# Root exudate metabolites of Gardenia jasminoides serving as host to Monochasma savatieri

Monochasma savatieri is a root hemiparasite of the broomrape family that attaches to host roots through haustoria. Here it was grown in pots on Gardenia jasminoides. The gardenia roots were washed and then soaked in distilled water for three days, and the released exudate was freeze-dried and profiled by untargeted liquid chromatography–mass spectrometry in negative ion mode.

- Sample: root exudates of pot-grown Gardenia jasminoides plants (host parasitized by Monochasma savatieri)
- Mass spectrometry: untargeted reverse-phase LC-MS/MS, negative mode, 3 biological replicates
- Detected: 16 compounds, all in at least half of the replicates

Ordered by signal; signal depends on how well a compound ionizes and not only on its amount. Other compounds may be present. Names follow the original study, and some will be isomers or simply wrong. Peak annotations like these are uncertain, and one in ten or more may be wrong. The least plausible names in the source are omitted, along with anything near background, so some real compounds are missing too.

| rank | name |
| --- | --- |
| 1 | Azelaic acid |
| 2 | Vanillic acid |
| 3 | 9,12,13-TriHOME |
| 4 | Syringic acid |
| 5 | Sinapic acid |
| 6 | 3,4-Dihydroxybenzaldehyde |
| 7 | 4-Hydroxybenzaldehyde |
| 8 | Cellobiose |
| 9 | FA 16:1 |
| 10 | 3-Isopropylmalic acid |
| 11 | 8-Epideoxyloganic acid |
| 12 | Phenylacetic acid |
| 13 | Guanosine |
| 14 | PA 16:0_18:2 |
| 15 | Xanthosine |
| 16 | Inosine |

Small phenolic acids and aldehydes derived from lignin-type phenylpropanoids (vanillic, syringic and sinapic acids, 3,4-dihydroxy- and 4-hydroxybenzaldehyde) are prominent, together with the dicarboxylic acid azelaic acid and the linoleic acid-derived oxylipin 9,12,13-TriHOME. An iridoid, 8-epideoxyloganic acid, is also detected, which fits gardenia's known iridoid chemistry. Because exudates were collected from washed roots soaked in water, compounds leaking from damaged tissue may contribute alongside true secretion.